NADP+

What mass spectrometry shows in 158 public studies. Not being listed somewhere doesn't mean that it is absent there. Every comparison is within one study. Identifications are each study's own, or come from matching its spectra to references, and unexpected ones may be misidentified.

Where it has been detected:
liver (Mus musculus) [10 studies]
blood (Homo sapiens) [7 studies]
bone marrow-derived macrophages (Mus musculus) [4 studies]
cultured cells (Staphylococcus aureus) [4 studies]
red blood cells (Homo sapiens) [3 studies]
RAW264.7 cells (Mus musculus) [3 studies]
heart (Mus musculus) [3 studies]
cultured cells (Salmonella enterica) [3 studies]
cultured cells (Schizosaccharomyces pombe) [3 studies]
cultured cells (Chlamydomonas reinhardtii) [2 studies]
liver (Eleutheronema tetradactylum) [2 studies]
HepG2 cells (Homo sapiens) [2 studies]
A549 cells (Homo sapiens) [2 studies]
THP-1 cells (Homo sapiens) [2 studies]
cultured cells (Komagataella phaffii) [2 studies]
bone marrow-derived dendritic cells (Mus musculus) [2 studies]
hippocampus (Mus musculus) [2 studies]
tumor-associated macrophages (Mus musculus) [2 studies]
liver tumor (Mus musculus) [2 studies]
liver (Rattus norvegicus) [2 studies]
embryo (Anopheles gambiae) [1 study]
hindgut (Apis mellifera) [1 study]
leaf (Avena sativa) [1 study]
Malpighian tubules (Bombyx mori) [1 study]
liver (Bos grunniens) [1 study]
jejunum (Bos grunniens) [1 study]
jejunum (Bos grunniens with Escherichia coli) [1 study]
jejunum (Bos grunniens with Escherichia coli with Pediococcus pentosaceus) [1 study]
MDBK cells (Bos taurus) [1 study]
L4/young adult (Caenorhabditis elegans) [1 study]
cultured cells (Candida albicans) [1 study]
cultured cells (Candida glabrata) [1 study]
cultured cells (Candidatus Fonsibacter ubiquis) [1 study]
uterus (Capra hircus) [1 study]
shoot apical meristem (Carica papaya) [1 study]
seed (Chenopodium album) [1 study]
seed (Chenopodium formosanum) [1 study]
seed (Chenopodium quinoa) [1 study]
cultured cells (Chlorella sp.) [1 study]
cultured cells (Chromochloris zofingiensis) [1 study]
sperm (Crassostrea gigas) [1 study]
oocytes (Crassostrea gigas) [1 study]
CHO cells (Cricetulus griseus) [1 study]
root (Cucurbita pepo) [1 study]
mycelium (Cytospora chrysosperma) [1 study]
hemolymph (Drosophila melanogaster) [1 study]
head (Drosophila melanogaster) [1 study]
muscle (Drosophila melanogaster) [1 study]
biofilm (Enterococcus faecalis) [1 study]
cultured cells (Enterococcus faecalis) [1 study]
cultured cells (Escherichia coli) [1 study]
cultured cells (Euglena gracilis) [1 study]
liver (Gallus gallus) [1 study]
subcutaneous adipose tissue (Gallus gallus domesticus) [1 study]
cultured cells (Gephyrocapsa oceanica) [1 study]
leaf (Ginkgo biloba) [1 study]
HL-60 cells (Homo sapiens) [1 study]
HCCLM3 cells (Homo sapiens) [1 study]
NCI-H28 cells (Homo sapiens) [1 study]
MDA-MB-231 cells (Homo sapiens) [1 study]
HCT116 cells (Homo sapiens) [1 study]
H1792 cells (Homo sapiens) [1 study]
HK-2 cells (Homo sapiens) [1 study]
U2OS cells (Homo sapiens) [1 study]
AGS cells (Homo sapiens) [1 study]
THLE-2 cells (Homo sapiens) [1 study]
HEK293T cells (Homo sapiens) [1 study]
left atrial appendage (Homo sapiens) [1 study]
monocytes (Homo sapiens) [1 study]
skin fibroblasts (Homo sapiens) [1 study]
A549 cells (Homo sapiens with Alphainfluenzavirus influenzae) [1 study]
pluripotent stem cells (Homo sapiens) [1 study]
definitive endoderm (Homo sapiens) [1 study]
Hep3B cells (Homo sapiens) [1 study]
podocytes (Homo sapiens) [1 study]
SH-SY5Y cells (Homo sapiens) [1 study]
A2780/DDP cells (Homo sapiens) [1 study]
ciPTEC cells (Homo sapiens) [1 study]
embryonic stem cells (Homo sapiens) [1 study]
SCC13 cells (Homo sapiens) [1 study]
ciPTEC-14.4 cells (Homo sapiens) [1 study]
small cell lung cancer cells (Homo sapiens) [1 study]
Lu-139 xenograft tumor (Homo sapiens with Mus musculus) [1 study]
xenograft tumor (Homo sapiens with Mus musculus) [1 study]
ascending aorta (Homo sapiens) [1 study]
colorectum (Homo sapiens) [1 study]
OVCAR-8 cells (Homo sapiens) [1 study]
786-O cells (Homo sapiens) [1 study]
mycelium (Kitasatospora aureofaciens) [1 study]
cultured cells (Klebsiella pneumoniae) [1 study]
bud (Lycium barbarum) [1 study]
anterior insular cortex (Macaca fascicularis) [1 study]
parietal cortex (Macaca fascicularis) [1 study]
primary visual cortex (Macaca fascicularis) [1 study]
cultured cells (Mesotaenium endlicherianum) [1 study]
cultured cells (Micromonas pusilla) [1 study]
skin (Mus musculus) [1 study]
blood (Mus musculus) [1 study]
testis (Mus musculus) [1 study]
dorsal skin (Mus musculus) [1 study]
C2C12 cells (Mus musculus) [1 study]
brain (Mus musculus) [1 study]
proximal tubular epithelial cells (Mus musculus) [1 study]
J2 macrophages (Mus musculus) [1 study]
J2 macrophages (Mus musculus with Cowpox virus) [1 study]
kidney (Mus musculus) [1 study]
NIH-3T3 cells (Mus musculus) [1 study]
entorhinal cortex (Mus musculus) [1 study]
primary visual cortex (Mus musculus) [1 study]
cerebral cortex (Mus musculus) [1 study]
feces (Mus musculus) [1 study]
cultured cells (Mycobacterium tuberculosis) [1 study]
abdominal aorta (Oryctolagus cuniculus) [1 study]
cultured cells (Pasteurella multocida) [1 study]
cultured cells (Pelagibacterales bacterium LSUCC0261) [1 study]
mycelium (Penicillium italicum) [1 study]
fruiting body (Pleurotus geesteranus) [1 study]
cultured cells (Proteus mirabilis) [1 study]
cultured cells (Pseudomonas aeruginosa) [1 study]
cultured cells (Pseudomonas umsongensis) [1 study]
kidney (Rattus norvegicus) [1 study]
left ventricle (Rattus norvegicus) [1 study]
INS-1 cells (Rattus norvegicus) [1 study]
NRK-49F cells (Rattus norvegicus) [1 study]
cultured cells (Ruegeria pomeroyi) [1 study]
leaf (Solanum habrochaites) [1 study]
glandular trichome (Solanum habrochaites) [1 study]
leaf (Solanum lycopersicum) [1 study]
glandular trichome (Solanum lycopersicum) [1 study]
biofilm (Streptococcus mutans) [1 study]
cultured cells (Streptomyces virginiae) [1 study]
cultured cells (Sulfitobacter sp.) [1 study]
Sertoli cells (Sus scrofa) [1 study]
immature Sertoli cells (Sus scrofa) [1 study]
fruiting body (Tremella fuciformis) [1 study]
mycelium (Verticillium dahliae) [1 study]
leaf (Zea mays) [1 study]

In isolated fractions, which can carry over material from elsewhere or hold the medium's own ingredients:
cultured cells, culture medium (Akkermansia muciniphila) [1 study]
cultured cells, extracellular vesicles (Alicyclobacillus acidoterrestris) [1 study]
cell suspension culture, soluble fraction (Arabidopsis thaliana) [1 study]
cultured cells, culture medium (Aspergillus fumigatus) [1 study]
red blood cells, erythrocytes (Homo sapiens) [1 study]
SNU-368 cells, cytosol (Homo sapiens) [1 study]
cultured cells, culture medium (Ruegeria pomeroyi) [1 study]
deep seawater, dissolved organic matter (microbial community) [1 study]

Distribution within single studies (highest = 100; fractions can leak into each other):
Homo sapiens: red blood cells 100, blood 13, blood plasma 1
Homo sapiens: red blood cells 100, blood 57, blood plasma 1

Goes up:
LPS (6 h) vs unstimulated — bone marrow-derived macrophages from male C57BL/6 mice, differentiated with L929-conditioned medium — 1.9-fold (n=4)
pvdA deletion vs wild type, both grown with 2.0 mg/L cadmium — cells of Pseudomonas umsongensis strain CR14 — 2.5-fold (n=6)
acid stress at pH 2.5 vs control at pH 4.0 — exosomes (extracellular vesicles) isolated from cultures of Alicyclobacillus acidoterrestris DSM 3922 — 9.8-fold (n=4)
high light vs normal light, vip1-1 mutant — Chlamydomonas reinhardtii cells — 2.1-fold (n=4)
ASN2 deletion vs wild type — Candida glabrata cells cultured in DMEM for 3 h — 3.9-fold (n=6)
phenanthrene-9,10-dione (2 h) vs DMSO vehicle — human Hep-G2 hepatoblastoma cells — 1.7-fold (n=4)
cowpox virus infection (MOI 0.5, 24 h) vs uninfected — immortalized mouse J2 macrophages — 1.8-fold (n=6)
200 mM NaCl vs water (1 day) — roots of Cucurbita pepo cv. Xinhu 105 seedlings — 1.9-fold (n=3)
TFAM knockdown vs control — cytosolic fraction of human SNU-368 hepatocellular carcinoma cells — 2-fold (n=6)

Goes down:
thoracic aortic aneurysm vs non-diseased aorta — surgically resected human ascending aorta tissue — 1.7-fold (n=21)
14-day nutrient starvation vs 24 h growth, vip1-1 mutant — Chlamydomonas reinhardtii cells — 4.2-fold (n=5)
vip1-1 mutant vs wild type, both after 14-day nutrient starvation — Chlamydomonas reinhardtii cells — 2.4-fold (n=5)
vip1-1 mutant vs wild type, normal light — Chlamydomonas reinhardtii cells — 1.8-fold (n=4)
1 mM L-asparagine vs unsupplemented, both ASN2 deletion — Candida glabrata cells cultured in DMEM for 3 h — 2.5-fold (n=6)
phosphorus stress vs nutrient replete — cultured cells of the coccolithophore Gephyrocapsa oceanica RCC1303 — 250-fold (n=3)
0% glucose (fasting) vs 2% glucose — Schizosaccharomyces pombe 972 h- cells grown in EMM2 minimal medium — 3.4-fold (n=3)
stationary phase (1 d) vs exponential phase, on glucose — Escherichia coli K-12 cells grown in shake flasks — 2-fold (n=3)
citZ deletion vs none, both in citB transposon mutant — Staphylococcus aureus Newman cells grown 12 h in TSB — 2.5-fold (n=6)
UV-B for 2 h vs control light at 2 h — Mesotaenium endlicherianum SAG 12.97 cells grown on solid medium — 2.1-fold (n=3)
UV-B for 3 h vs control light at 3 h — Mesotaenium endlicherianum SAG 12.97 cells grown on solid medium — 3-fold (n=3)
3 h UV-B vs control light, at 4 h — Mesotaenium endlicherianum SAG 12.97 cells grown on solid medium — 1.8-fold (n=3)
2-h nighttime restricted feeding vs ad libitum regular diet — liver of young male C57BL/6J mice — 1.9-fold (n=5)
oral nicotinamide riboside vs equimolar nicotinic acid, averaged over a 0.25-12 h time course — liver of male C57BL/6J mice — 1.7-fold (n=22)
GNE-617 vs untreated, both on normal diet — subcutaneous xenograft tumors of human Lu-139 small cell lung cancer cells in NOG mice — 2.3-fold (n=4)
niacin-free diet vs normal diet, both with GNE-617 — subcutaneous xenograft tumors of human Lu-139 small cell lung cancer cells in NOG mice — 3.2-fold (n=4)
GNE-617 vs untreated, both on niacin-free diet — subcutaneous xenograft tumors of human Lu-139 small cell lung cancer cells in NOG mice — 6-fold (n=4)
LPS (1 µg/ml, 24 h) vs vehicle — mouse RAW 264.7 macrophage cells — 1.7-fold (n=7)
hydrogen-rich water vs water, both with 200 mM NaCl (1 day) — roots of Cucurbita pepo cv. Xinhu 105 seedlings — 2.6-fold (n=3)
GNE-617 (collected day 4) vs no inhibitor, both on niacin-free diet — Lu-139 small cell lung carcinoma xenograft tumours grown subcutaneously in NOG mice — 1.7-fold (n=5)
GNE-617 (collected day 5) vs no inhibitor, both on niacin-free diet — Lu-139 small cell lung carcinoma xenograft tumours grown subcutaneously in NOG mice — 3.2-fold (n=5)
GNE-617 (collected day 7) vs no inhibitor, both on niacin-free diet — Lu-139 small cell lung carcinoma xenograft tumours grown subcutaneously in NOG mice — 6-fold (n=5)

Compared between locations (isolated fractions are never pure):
plasma vs whole blood — Homo sapiens — 1000-fold lower (n=4)
red blood cells vs plasma, after 10 h fasting — Homo sapiens — 520-fold higher (n=4)
red blood cells vs plasma — Homo sapiens — 98-fold higher (n=3)
red blood cell fraction vs plasma — Homo sapiens — 4300-fold higher (n=4)